## Liver lipids in Four Core Genotypes mice and wild-type males, positive mode

The Four Core Genotypes model uncouples gonadal sex from sex chromosomes by moving Sry from the Y chromosome to an autosome. This produces XX and XY mice that are either gonadal males or gonadal females. Liver lipids from these four genotypes and from wild-type males were profiled by positive-mode reversed-phase LC-MS/MS.

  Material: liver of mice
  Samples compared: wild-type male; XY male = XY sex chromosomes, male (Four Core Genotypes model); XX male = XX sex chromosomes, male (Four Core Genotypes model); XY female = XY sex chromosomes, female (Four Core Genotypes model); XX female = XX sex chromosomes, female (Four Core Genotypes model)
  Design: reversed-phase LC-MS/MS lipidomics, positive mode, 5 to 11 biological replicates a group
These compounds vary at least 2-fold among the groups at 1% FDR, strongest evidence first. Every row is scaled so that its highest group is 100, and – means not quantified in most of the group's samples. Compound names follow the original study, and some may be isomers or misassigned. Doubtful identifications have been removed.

Metabolite,wild-type male,XY male,XX male,XY female,XX female
Cer 18:1;O2/18:0,18,23,19,99,100
Cer 18:1;O2/23:0,100,69,81,32,29
SM 18:1;O2/18:0,41,41,42,95,100
HexCer 18:1;O2/18:0,8,7,5,86,100
PI 34:2,100,74,62,41,34
HexCer 18:1;O2/16:0,45,40,38,98,100
VAE 16:0,100,45,39,35,31
HexCer 18:1;O2/23:0,48,51,48,89,100
Cer 18:1;O2/22:0,98,100,97,49,49
DG 18:2_22:6,100,30,33,15,37
PC 15:0_18:2,100,83,80,52,46
LPC 18:0,53,47,49,71,100
LPC 20:1,100,77,84,49,64
DG 16:1_18:2,100,53,50,39,55
PI 34:1,55,100,69,51,41

The 18:0 ceramide, hexosylceramides and sphingomyelin are highest in the two female groups whatever their chromosomes. Ceramides with 22:0 and 23:0 chains are two to three times as high in the male groups. Retinyl palmitate and some diacylglycerols are highest in wild-type males.